Title: DGDG 36:2

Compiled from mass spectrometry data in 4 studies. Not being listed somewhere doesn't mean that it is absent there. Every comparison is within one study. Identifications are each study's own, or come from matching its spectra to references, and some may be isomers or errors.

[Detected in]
  seedling (Arabidopsis thaliana) — 1 study
  seed (Chenopodium album) — 1 study
  seed (Chenopodium formosanum) — 1 study
  seed (Chenopodium quinoa) — 1 study
  leaf (Solanum lycopersicum) — 1 study
  fruit pericarp (Solanum lycopersicum) — 1 study
  ocean water column (microbial community) — 1 study

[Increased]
  whole 11-day-old Arabidopsis thaliana seedlings grown on agar plates; ahp2,3,5 triple mutant vs wild type, without NaCl: 2.6× (n=5)
  whole 11-day-old Arabidopsis thaliana seedlings grown on agar plates; ahp2,3,5 triple mutant vs wild type, both 200 mM NaCl for 24 h: 2.3× (n=5)

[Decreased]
  whole 11-day-old Arabidopsis thaliana seedlings grown on agar plates; 200 mM NaCl (24 h) vs no NaCl, wild type: 1.5× (n=5)